Lipids of mouse heart after a high-fat diet, positive-ion lipidomics

Male C57BL/6J mice were fed a high-fat diet (45% of calories from fat) for 12 weeks with plain drinking water. They served as controls in a study of TMAVA, a gut-microbial metabolite that lowers carnitine synthesis and cardiac fatty acid oxidation. Hearts were perfused with cold saline, extracted with chloroform–methanol and analysed by reverse-phase LC-MS/MS in positive-ion mode, which favours choline lipids and neutral glycerolipids.

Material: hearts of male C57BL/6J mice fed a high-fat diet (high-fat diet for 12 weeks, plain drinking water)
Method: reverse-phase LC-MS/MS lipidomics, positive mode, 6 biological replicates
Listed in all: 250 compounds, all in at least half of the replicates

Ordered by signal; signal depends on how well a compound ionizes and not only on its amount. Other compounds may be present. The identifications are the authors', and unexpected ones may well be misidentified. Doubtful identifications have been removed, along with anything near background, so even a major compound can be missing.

PC 38:4; PC 34:1; PC 36:4; PC 38:6; PC 40:6; PC 36:2; PC 38:5; PE 18:0_20:4; PC 34:2; PE 18:0_22:6; PC 36:1; PC 36:3; PE 18:0_22:5.
PC 18:0_22:5; TG 18:1_18:1_18:2; TG 18:1_18:1_18:1; TG 16:0_18:1_18:2; TG 16:0_18:1_18:1; PE P-16:0_22:6; TG 18:1_18:2_18:2; PC 32:0; PE 16:0_22:6; PE P-16:0_22:4; PC 40:8; TG 16:1_18:1_18:2; PE 18:1_22:6.
PE P-16:0_22:5; PC 40:5; PC 38:3; PC O-18:3_20:4; PE 18:1_20:4; PC 40:7; PC O-38:6; PC O-36:5; PE P-18:1_22:6; TG 18:1_18:1_20:4; TG 16:0_16:0_18:1; TG 16:0_16:1_18:1; PC 40:4.
PE P-16:0_20:4; SM 38:1;O2; TG 18:1_18:2_20:2; SM 18:0;O2/22:1; SM 34:1;O2; TG 18:0_18:1_18:1; DG 18:1_18:2; PE 18:0_18:2; PE 16:0_22:5; PE 18:1_22:5; DG 18:1_18:1; PE 16:0_20:4; TG 16:0_16:1_18:2.
SM 42:2;O2; SM 36:1;O2; TG 16:0_18:1_22:6; TG 18:1_18:1_22:5; TG 18:1_18:1_22:6; TG 18:2_18:2_18:2; PI 18:0_20:4; TG 18:1_18:2_20:1; PC 32:1; TG 16:1_18:2_18:2; PC 38:2; TG 16:0_18:0_18:1; PC 34:0.
PS 18:0_22:6; PE 18:0_22:4; TG 18:1_18:1_20:1; PC O-34:2; TG 18:1_18:1_22:4; PC O-18:3_18:1; PE 18:2_22:6; PE 18:1_18:2; TG 18:1_18:2_22:6; PE P-18:0_18:2; PC O-20:4_18:1; PC O-38:5; SM 40:2;O2.
PE P-20:0_22:6; TG 16:0_18:2_22:6; TG 16:1_16:1_18:2; PE 18:0_18:1; PC O-34:1; SM 38:2;O2; DG 16:1_18:1; TG 14:0_16:1_18:1; PC O-40:7; DG 16:0_18:1; TG 16:0_16:0_16:1; SM 41:1;O2; LPC 18:0.
PE 18:0_20:3; PC O-32:0; SM 39:1;O2; TG 18:2_18:2_18:3; Cer 18:1;O2/24:1; Cer 18:1;O2/22:0; PC 34:3; LPC 16:0; PE 16:0_18:2; PC 37:4; DG 18:2_18:2; PC O-18:3_16:0; TG 16:0_16:0_16:0.
SM 42:3;O2; PC 35:1; PG 16:0_18:1; SM 37:1;O2; PE P-20:0_20:4; PS 18:0_22:5; PC 35:2; TG 12:0_18:1_18:2; Cer 18:1;O2/20:0; PE 16:0_18:1; TG 18:2_18:2_20:4; PC 30:0; PE P-16:0_18:1.
SM 34:0;O2; PC O-38:4; PC 38:1; TG 17:1_18:1_18:1; PC 39:4; TG 18:0_18:1_22:6; PC 42:6; PC 38:7; PE P-16:0_18:2; SM 41:2;O2; TG 18:0_18:1_22:4; TG 18:1_18:1_20:0; PE 18:2_20:4.
PC 41:6; PC 39:6; PS 18:0_20:4; PE P-18:0_18:1; PC O-32:1; PC O-40:6; Cer 18:1;O2/16:0; PC 42:10; PE 18:1_18:1; TG 18:1_18:2_22:1; TG 17:0_18:1_18:1; Cer 18:1;O2/18:0; TG 15:0_18:1_18:1.
TG 17:1_18:1_18:2; DG 18:0_18:2; TG 16:0_16:0_18:0; TG 18:0_18:0_18:1; PE 18:1_20:3; PC 33:1; TG 18:1_18:1_22:1; TG 16:1_17:1_18:1; Cer 18:2;O2/22:0; Cer 18:2;O2/20:0; PC 42:8; SM 36:2;O2; DG 18:0_18:1.
PC O-20:4_18:0; PC 36:5; PE 16:1_22:6; PC 37:1; PE P-20:1_18:2; TG 10:0_18:1_18:1; TG 12:0_16:0_18:1; PE 17:0_22:6; DG 18:1_20:1; PE P-18:1_18:2; TG 16:1_18:2_18:3; PC 42:7; Cer 18:1;O2/24:0.
PC O-36:1; PE 17:0_20:4; TG 18:2_18:2_22:6; PC O-34:0; SM 35:1;O2; PC 32:2; Cer 18:2;O2/24:1; PE 18:0_20:2; PE O-18:0_18:1; PI 18:0_18:2; PI 18:1_20:4; TG 16:0_17:0_18:1; PG 16:0_18:2.
SM 39:2;O2; PE P-20:0_18:2; LPC 18:1; SM 36:0;O2; PE O-18:1_20:4; Cer 18:1;O2/21:0; PE 20:0_20:4; TG 14:0_16:0_16:0; PE 20:1_22:6; PC 36:0; PE 18:2_18:2; PC O-18:2_18:0; PE 18:1_20:5.
PE P-20:0_22:5; PI 18:0_20:3; Cer 18:2;O2/24:0; TG 17:1_18:2_18:2; PI 18:1_18:2; PE 17:0_22:5; LPC 20:4; TG 18:1_18:1_19:0; PE 16:1_20:4; SM 33:1;O2; TG 15:0_16:0_18:1; PE 18:0_20:1; TG 15:0_16:1_18:1.
PE O-18:0_22:4; PE 20:0_22:6; PC O-18:2_18:1; Cer 18:2;O2/23:0; TG 16:1_17:1_18:2; Cer 18:2;O2/18:0; LPC 18:2; PC 35:3; TG 18:0_18:1_22:1; PE 18:1_20:1; LPE 22:6; PI 18:0_22:6; PE O-40:4.
CE 22:6; PE P-18:0_20:1; PI 16:0_20:4; PG 16:0_20:2; TG 16:0_18:0_18:0; PE P-16:0_20:3; TG 16:0_18:1_19:0; PI 18:1_18:1; PC 37:3; TG 18:1_18:1_24:1; TG 18:0_18:1_20:0; PG 18:0_18:1; Hex2Cer 18:1;O2/20:0.
PS 18:0_18:2; CE 18:1; Hex2Cer 18:1;O2/22:0; DG 16:1_18:2; LPE 18:1; PG 18:2_18:2; PE 16:1_18:2; PG 18:1_18:2; HexCer 18:1;O2/22:0; CE 20:4; PG 18:1_18:1; PE 17:0_18:2; PG 18:0_20:4.
HexCer 18:1;O2/24:0; PI 18:0_18:1; CE 18:2.

Phosphatidylcholines dominate, led by PC 38:4 and species rich in polyunsaturated chains, with stearoyl PE containing 20:4 or 22:6 close behind. Triacylglycerols made mostly of oleate, linoleate and palmitate form the next main group, alongside plasmalogen PE and a few diacylglycerols; these are storage lipids held in heart tissue.